## Small molecules in urine of healthy adult women (Homo sapiens), negative-mode LC-MS

Spot urine was collected from adult employees of a research centre during their routine medical examination. It was diluted in water and analysed by reversed-phase UHPLC coupled to an Orbitrap mass spectrometer in negative electrospray mode. The list is limited to metabolites that had been identified against spectral databases, some confirmed by MS/MS. This page covers the women in the cohort.

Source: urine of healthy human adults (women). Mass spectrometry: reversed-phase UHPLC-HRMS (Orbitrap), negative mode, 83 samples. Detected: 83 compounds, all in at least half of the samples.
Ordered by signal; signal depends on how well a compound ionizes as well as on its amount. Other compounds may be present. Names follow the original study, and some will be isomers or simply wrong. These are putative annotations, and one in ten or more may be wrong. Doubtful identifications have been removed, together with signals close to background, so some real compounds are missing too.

- Citric acid
- Hippuric acid
- Phenylacetylglutamine
- Catechol sulfate
- Phenol sulfate
- Erythronic acid
- 1-Methyluric acid
- Pentose
- 4-Hydroxyhippuric acid
- Cinnamoylglycine
- Hydroxyphenyllactic acid
- 1,7-Dimethyluric acid
- 1-Methylxanthine
- 4-Acetamidobutanoic acid (tentative)
- Quinic acid
- 2-Oxoglutaric acid
- Azelaic acid
- 4-Pyridoxic acid (tentative)
- Gluconic acid (tentative)
- Pantothenic acid
- 3-Hydroxyhippuric acid
- Valerylglycine (tentative)
- Sebacic acid
- Kynurenic acid
- 3-Methylcrotonylglycine
- 1,3-Dimethyluric acid; found in 82 of 83
- 4-Methoxybenzoic acid; found in 82 of 83
- 3-Methyl-2-oxovaleric acid
- Indole-3-carboxylic acid glucuronide
- 3-Hydroxyphenylacetic acid
- Pyruvic acid
- Suberic acid
- Dehydroepiandrosterone sulfate; found in 80 of 83
- Aspartic acid
- 2-Isopropylmalic acid
- N-Acetylisoleucine
- Pyroglutamic acid
- Gentisic acid; found in 82 of 83
- 4-Hydroxymandelic acid
- N-Acetyltryptophan (tentative)
- Dimethylguanosine
- Glu-Val
- Ketoleucine
- 3,4,5,6-Tetrahydrohippuric acid
- N-Acetyl-2-aminoadipic acid
- Hexanoylglycine
- Xanthosine
- Glyceric acid
- N-Acetylphenylalanine
- 3,7-Dimethyluric acid; found in 78 of 83
- 4-Hydroxyphenylacetic acid
- Hydroxybenzyl alcohol (tentative)
- 3-Methylhippuric acid
- Malic acid
- 3,4-Dihydroxyphenylacetic acid; found in 82 of 83
- Protocatechuic acid
- 3-Hydroxybenzyl alcohol; found in 80 of 83
- Glucuronic acid (tentative)
- Deoxyhexose
- Taurine; found in 80 of 83
- Asp-Leu or Asp-Ile (tentative)
- gamma-Glu-Leu
- Tryptophan
- N-Acetylleucine; found in 80 of 83
- N-Acetylaspartic acid
- N4-Acetylcytidine; found in 79 of 83
- 2-Methylhippuric acid; found in 76 of 83
- Methoxysalicylic acid (tentative); found in 82 of 83
- Pyrroledicarboxylic acid; found in 81 of 83
- Monoethyl phthalate; found in 82 of 83
- Isovalerylalanine (tentative)
- Hydroxysuberic acid (tentative)
- 4-Hydroxybenzoic acid; found in 81 of 83
- 5-Hydroxyindoleacetic acid
- Dehydroepiandrosterone glucuronide
- 2-Aminoadipic acid
- N-Acetyltryptophan; found in 82 of 83
- Salicylic acid
- Mevalonic acid (tentative); found in 78 of 83
- Methylinosine; found in 82 of 83
- Testosterone glucuronide; found in 74 of 83
- Acetaminophen glucuronide; found in 51 of 83
- Glycocholic acid (tentative); found in 66 of 83

Citric acid and hippuric acid lead the list, followed by phenylacetylglutamine and phenolic sulfates such as catechol sulfate and phenol sulfate, which are largely products of gut microbes and of dietary polyphenols. Several methyluric acids and 1-methylxanthine are caffeine breakdown products and reflect coffee or tea intake, while acetaminophen glucuronide and monoethyl phthalate reflect drug use and environmental exposure. Signal in electrospray depends strongly on how well each compound ionizes, so the ranks are not a measure of relative concentration.